Positive-mode leaf metabolites of maize B73 seedlings after 48 h of PEG-6000 osmotic stress versus before treatment

Seedlings of the maize inbred line B73 were exposed to PEG-6000 in the root medium to impose osmotic stress that mimics drought. Leaves were sampled before treatment and after 48 h of stress, and extracts were profiled by widely targeted LC-MS/MS in positive ion mode.

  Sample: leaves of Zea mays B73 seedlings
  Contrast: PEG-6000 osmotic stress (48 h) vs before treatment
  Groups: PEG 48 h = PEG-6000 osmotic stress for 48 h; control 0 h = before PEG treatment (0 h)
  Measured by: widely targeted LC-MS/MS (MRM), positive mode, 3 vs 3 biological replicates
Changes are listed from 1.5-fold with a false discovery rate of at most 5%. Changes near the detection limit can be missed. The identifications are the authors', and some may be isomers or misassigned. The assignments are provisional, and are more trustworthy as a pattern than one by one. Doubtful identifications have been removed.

Of 123 compounds compared, 16 were higher and 8 lower in “PEG 48 h” than in “control 0 h”.

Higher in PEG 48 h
  Tryptophan [5.1x, 3/3 agree]
  Glycerophosphocholine [4.4x, 3/3 agree]
  Phenylalanine [2.8x, 3/3 agree]
  LPE 18:0 [2.8x, 3/3 agree]
  GABA [2.6x, 3/3 agree]
  LPE 16:0 [2.4x, 3/3 agree]
  Maltotriose [2.4x, 3/3 agree]
  LPE 18:3 [2.2x, 3/3 agree]
  Inosine [2x, 3/3 agree]
  Isoleucine (tentative) or Leucine (tentative) [2x, 3/3 agree]
  S-Adenosylmethionine [1.9x, 3/3 agree]
  LPC 18:0 [1.8x, 3/3 agree]
  Methionine [1.8x, 3/3 agree]
  LPC 18:3 [1.8x, 3/3 agree]
  Lysine [1.6x, 3/3 agree]
  LPC 16:0 [1.5x, 3/3 agree]

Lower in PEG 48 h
  Tricin 4'-O-(guaiacylglycerol) ether [3x, 3/3 agree]
  Pro-Phe [2.5x, 3/3 agree]
  Cinnamic acid [2.3x, 3/3 agree]
  Tricin [2.2x, 3/3 agree]
  Tricin 4'-O-(guaiacylglycerol) ether (tentative) [2.1x, 3/3 agree]
  Pyridoxine [2.1x, 3/3 agree]
  cis-Zeatin riboside [2.1x, 3/3 agree]
  MG 18:2 (tentative) [2x, 3/3 agree]

Free amino acids rose, notably tryptophan, phenylalanine and GABA, together with glycerophosphocholine and several lysophosphatidylethanolamines and lysophosphatidylcholines. Tricin and its guaiacylglycerol ether fell. The reference plants were sampled at the start, so two days of growth are also included.